## Urinary metabolites in healthy adult men compared with women (negative-mode LC-MS)

Urine from healthy adult men and women, collected during routine occupational health examinations, was profiled by reversed-phase liquid chromatography with high-resolution mass spectrometry in negative ionization mode. Metabolites annotated against spectral databases are compared. The study aimed to describe how basal urine composition varies with sex, age and body mass index so that such effects can be accounted for in biomarker studies.

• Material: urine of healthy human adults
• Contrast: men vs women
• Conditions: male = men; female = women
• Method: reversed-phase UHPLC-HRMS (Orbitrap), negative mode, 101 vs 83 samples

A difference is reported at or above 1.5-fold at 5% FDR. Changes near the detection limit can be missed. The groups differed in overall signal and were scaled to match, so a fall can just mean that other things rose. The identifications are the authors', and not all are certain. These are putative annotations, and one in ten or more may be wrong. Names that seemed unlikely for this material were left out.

Of 83 compounds tested, 4 were higher and 2 lower in “male” than in “female”.

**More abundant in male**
Testosterone glucuronide: 4×, 99/101 agree; Dehydroepiandrosterone sulfate: 3.8×, 75/101 agree; Taurine: 1.7×, 76/101 agree; gamma-Glu-Leu: 1.5×, 87/101 agree.

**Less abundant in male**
4-Methoxybenzoic acid: 4.4×, 81/92 agree; Acetaminophen glucuronide: 4.1×, 56/75 agree.

Testosterone glucuronide and dehydroepiandrosterone sulfate, excreted forms of androgens, are higher in men, consistent with sex differences in steroid production. Acetaminophen glucuronide is a paracetamol metabolite, so its difference reflects drug use in this cohort and not sex-dependent metabolism. 4-Methoxybenzoic acid (p-anisic acid) likely comes from diet or personal-care products, so its difference may also reflect exposure rather than physiology.